Title: Sphingolipids of young adult Caenorhabditis elegans raised on Pseudomonas fluorescens MYb115

Wild-type N2 nematodes were grown to young adulthood for 70 hours on Pseudomonas fluorescens MYb115. This bacterium, isolated from the worm's natural gut microbiota, protects C. elegans against Bacillus thuringiensis infection and makes its own sphingolipids through a polyketide synthase pathway. Whole washed worms were extracted, and a targeted panel of sphingolipids was measured by reversed-phase LC-MS/MS. Unlike mammals, C. elegans builds its sphingolipids on a 17-carbon iso-branched sphingoid base.

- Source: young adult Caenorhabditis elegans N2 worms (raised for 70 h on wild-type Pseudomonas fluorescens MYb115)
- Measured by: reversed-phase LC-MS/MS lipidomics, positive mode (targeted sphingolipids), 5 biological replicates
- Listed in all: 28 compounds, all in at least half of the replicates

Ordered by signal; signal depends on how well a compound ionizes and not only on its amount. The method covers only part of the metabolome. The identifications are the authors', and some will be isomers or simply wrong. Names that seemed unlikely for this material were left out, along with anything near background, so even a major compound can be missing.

- SM 39:1;O3
- SM 39:1;O2
- SM 41:1;O3
- Cer 41:1;O3
- Cer t39:1
- SM 41:1;O2
- HexCer 39:1;O3
- HexCer 41:1;O3
- Cer 39:1;O2
- SM 43:1;O3
- Cer 41:1;O2
- Cer 39:0;O2
- SM 37:1;O3
- SM 33:1;O2
- Cer 43:1;O3
- Cer 41:0;O2
- HexCer 43:1;O3
- SM 35:1;O2
- Cer 43:1;O2
- HexCer 37:1;O3
- SM 37:1;O2
- SPH 17:0;O2
- Cer 37:1;O3
- Cer 37:1;O2
- Cer 35:1;O2
- SPH 17:1;O2
- Cer 33:1;O2
- Cer 35:0;O3

Sphingomyelins with odd-numbered totals such as 39:1 and 41:1 give the strongest signals, followed by ceramides and hexosylceramides of the same chain composition. These totals fit the worm's C17 sphingoid base joined to C22–C24 fatty acids, and the extra oxygen in the ;O3 species most likely marks a hydroxylated acyl chain. The free sphingoid bases SPH 17:0 and 17:1 give only weak signals.